Fecal metabolites of sham-operated C57BL/6 mice, negative-mode LC-MS

Feces were collected from male and female C57BL/6 mice that had a sham abdominal operation, the control for cholecystectomy (surgical removal of the gallbladder). Afterwards they were kept for six weeks on an experimental diet and allowed to eat only during the dark phase. The gallbladder stores bile and releases it at meals, so it shapes how bile acids move between liver and gut. The extracts were surveyed by untargeted reversed-phase LC-MS in negative ion mode.

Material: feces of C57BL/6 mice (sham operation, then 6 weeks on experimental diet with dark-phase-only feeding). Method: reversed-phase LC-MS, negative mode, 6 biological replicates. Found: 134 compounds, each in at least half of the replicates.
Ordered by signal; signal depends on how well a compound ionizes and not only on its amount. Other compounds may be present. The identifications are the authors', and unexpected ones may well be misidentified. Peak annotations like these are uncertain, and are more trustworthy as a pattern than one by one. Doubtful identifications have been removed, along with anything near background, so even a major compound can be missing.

1. Cholic acid
2. Arachidonic acid
3. Docosahexaenoic acid
4. 7-Ketolithocholic acid
5. Deoxycholic acid
6. Lithocholic acid
7. Succinic acid
8. Taurochenodeoxycholic acid
9. Xanthine
10. 7-Ketodeoxycholic acid
11. beta-Muricholic acid
12. Dihomo-gamma-linolenic acid
13. Desaminotyrosine
14. Taurine
15. FA 22:5
16. Chenodeoxycholic acid
17. Uridine
18. N-Acetylneuraminic acid
19. Uracil
20. EPA
21. Indoxyl sulfate
22. Pantothenic acid
23. Azelaic acid
24. LPC 16:0
25. Uric acid
26. Thymidine
27. Adrenic acid
28. Tauroursodeoxycholic acid
29. Gluconic acid
30. 2-Oxoglutaric acid
31. Aspartic acid
32. Dodecanedioic acid
33. 2'-Deoxyinosine
34. Hexanoylglycine
35. Glucuronic acid
36. Arabinose
37. Phenylacetylglycine
38. Hydroxyglutaric acid
39. Ferulic acid
40. LPC 18:1
41. Hippuric acid
42. Citrulline
43. Malic acid
44. Genistein
45. Deoxyuridine
46. Kynurenic acid
47. FA 20:2
48. Guanosine
49. Isobutyrylglycine
50. 3-Methyl-2-oxobutanoic acid
51. Citric acid
52. Soyasaponin I
53. N-Acetylgalactosamine
54. LPE 18:1
55. FA 20:1
56. Cinnamoylglycine
57. Glyceric acid
58. Ornithine
59. LPG 16:0
60. Tryptophan
61. Glucose
62. Suberic acid
63. Ribose
64. Glutamine
65. 4-Hydroxyphenyllactic acid
66. Allantoin
67. N-Acetylglutamic acid
68. Leu-Pro
69. 12,13-DiHOME
70. N-Acetylaspartic acid
71. Xanthosine
72. Fructose
73. LPG 18:1
74. 9,10-DiHOME
75. Isovalerylglycine
76. LPC 20:4
77. Pimelic acid
78. Adenine
79. GABA
80. LPC 20:3
81. Glutaric acid
82. Quinic acid
83. N-Acetylalanine
84. Fucose
85. Arginine
86. Gly-Leu
87. N-Acetylphenylalanine
88. Xanthurenic acid
89. Threonine
90. Orotic acid
91. Riboflavin
92. Ala-Leu
93. Protocatechuic acid
94. Serine
95. 3-Hydroxy-3-methylglutaric acid
96. LPS 18:2
97. 2-Aminoadipic acid
98. 2-Hydroxybutyric acid
99. Pipecolic acid
100. LPC 16:1
101. Fumaric acid
102. LPC 18:2
103. N-Glycolylneuraminic acid
104. Hydrocinnamic acid
105. Adipic acid
106. Deoxycytidine
107. LPE 18:0
108. UMP
109. Valine
110. Bilirubin
111. Equol
112. Glycerol 3-phosphate
113. LPC 18:0
114. Glucosamine
115. 1,5-Anhydroglucitol
116. CMP
117. LPC 14:0
118. Lauric acid
119. Phe-Pro
120. LPA 18:1
121. LPS 20:4
122. LPS 18:1
123. LPC 17:0
124. LPS 16:0
125. LPC 22:5
126. cis-Aconitic acid
127. 4-Guanidinobutanoic acid
128. LPE 16:0
129. Malonic acid
130. AMP
131. Palmitoylethanolamide
132. LPS 18:0
133. IMP
134. LPA 18:2

Cholic acid ranks first, and 7-ketolithocholic, deoxycholic and lithocholic acids follow just after arachidonic and docosahexaenoic acids. Gut bacteria make these unconjugated and secondary forms by deconjugation, 7α-dehydroxylation and oxidation, and taurine-conjugated species such as taurochenodeoxycholic acid rank lower. Microbial and dietary products such as desaminotyrosine, indoxyl sulfate, genistein and soyasaponin I also appear, the last two probably from soy in the feed.